Phosphoglyceric acid

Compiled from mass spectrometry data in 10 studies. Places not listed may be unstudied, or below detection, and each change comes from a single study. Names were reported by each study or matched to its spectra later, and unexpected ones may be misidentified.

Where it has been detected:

* cultured cells (Schizosaccharomyces pombe) [3 studies]
* blood (Homo sapiens) [2 studies]
* liver (Mus musculus) [2 studies]
* cultured cells (Chaetoceros affinis) [1 study]
* cultured cells (Gephyrocapsa oceanica) [1 study]
* brain organoids (Homo sapiens) [1 study]
* urine (Homo sapiens) [1 study]
* saliva (Homo sapiens) [1 study]
* U2OS cells (Homo sapiens) [1 study]
* red blood cells (Homo sapiens) [1 study]
* skin (Mus musculus) [1 study]
* blood (Mus musculus) [1 study]
* dorsal skin (Mus musculus) [1 study]

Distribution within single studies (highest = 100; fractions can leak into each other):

* Homo sapiens: red blood cells 100, blood 68, blood plasma 1
* Homo sapiens: red blood cells 100, blood 73, blood plasma 1

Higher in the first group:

* 30 min nitrogen starvation vs before starvation — wild-type Schizosaccharomyces pombe 972 h- cells grown in EMM2 medium — 1.5-fold (n=3)

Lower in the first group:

* phosphorus stress vs nutrient replete — cultured cells of the coccolithophore Gephyrocapsa oceanica RCC1303 — 3.1-fold (n=3)
* 0% glucose (fasting) vs 2% glucose — Schizosaccharomyces pombe 972 h- cells grown in EMM2 minimal medium — 480-fold (n=3)
* 0.1% glucose vs 2% glucose — Schizosaccharomyces pombe 972 h- cells grown in EMM2 minimal medium — 1.8-fold (n=3)
* elderly (about 76 years) vs young adults (about 30 years) — saliva of healthy human adults after overnight fasting — 2.8-fold (n=13)

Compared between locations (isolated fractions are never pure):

* liver vs dorsal skin, both after ethanol alone — Mus musculus — 8.3-fold higher (n=3)
* red blood cells vs plasma — Homo sapiens — 38-fold higher (n=3)
* red blood cell fraction vs plasma — Homo sapiens — 140-fold higher (n=4)